Title: Metabolites in hindguts of microbiota-deprived honey bee workers (Apis mellifera carnica)

Worker bees were taken from their wax cells as pupae and raised in sterile boxes, so they emerged without their normal gut bacteria. They were fed sucrose and sterilized pollen for a week, fasted overnight, and tested in an olfactory learning assay before their hindguts were dissected. Small polar metabolites were then profiled by gas chromatography-mass spectrometry after methoximation and silylation.

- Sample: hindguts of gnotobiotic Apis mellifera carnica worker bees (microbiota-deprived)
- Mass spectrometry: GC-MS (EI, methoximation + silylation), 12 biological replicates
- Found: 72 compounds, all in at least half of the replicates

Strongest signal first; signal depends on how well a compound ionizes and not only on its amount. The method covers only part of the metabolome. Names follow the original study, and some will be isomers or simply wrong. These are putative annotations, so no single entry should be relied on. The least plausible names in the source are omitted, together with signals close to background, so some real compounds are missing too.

compound,found in
Uric acid,12/12
Glucose,12/12
Pyroglutamic acid,12/12
Fructose,12/12
Proline,12/12
Gluconic acid,12/12
Putrescine,12/12
N-Acetylglucosamine,12/12
Citric acid,12/12
Valine,12/12
Tyrosine,12/12
Gluconolactone,12/12
Isoleucine,12/12
Aspartic acid,12/12
Glutamic acid,12/12
Glutamine,12/12
3-Hydroxyisobutyric acid,12/12
Glycine,12/12
Histidine,12/12
Phenylalanine,12/12
Ornithine,12/12
Sorbitol,12/12
Serine,12/12
Alanine,12/12
Succinic acid,12/12
myo-Inositol,12/12
Threitol,12/12
Lysine,12/12
Arabinose (tentative),12/12
Threonine,12/12
3-Hydroxy-3-methylglutaric acid,12/12
Kynurenine,12/12
Malic acid,12/12
Adenosine,12/12
3-Methyl-2-oxovaleric acid,12/12
Tryptophan,12/12
4-Hydroxybenzoic acid,12/12
Asparagine,12/12
beta-Alanine,12/12
Inosine,12/12
2-Oxoglutaric acid,12/12
Methionine,12/12
Thymine,12/12
Methionine sulfoxide,12/12
Ketoleucine,12/12
Cadaverine,12/12
Glutaric acid,12/12
Xylose,12/12
GABA,12/12
2-Hydroxyisocaproic acid,12/12
Glyceric acid,10/12
4-Hydroxycinnamic acid,12/12
Cysteine,12/12
Protocatechuic acid,12/12
Phosphoethanolamine,12/12
Pseudouridine,12/12
Phenyllactic acid,12/12
Caffeic acid,12/12
Adenine,12/12
Ribitol,10/12
Uridine,12/12
Hypoxanthine,12/12
Dihydrouracil,12/12
Kynurenic acid,12/12
Glycerol 2-phosphate,12/12
Maltose (tentative),12/12
Xanthine,12/12
Uracil,12/12
4-Hydroxyphenyllactic acid,12/12
2-Hydroxyglutaric acid,12/12
Indolelactic acid,12/12
Tyramine,12/12

Uric acid, the main nitrogenous waste of insects, ranks highest, followed by the diet-derived sugars glucose and fructose and by proline and other amino acids. Pyroglutamic acid can partly form from glutamine and glutamate during derivatization, so its level may not all be native.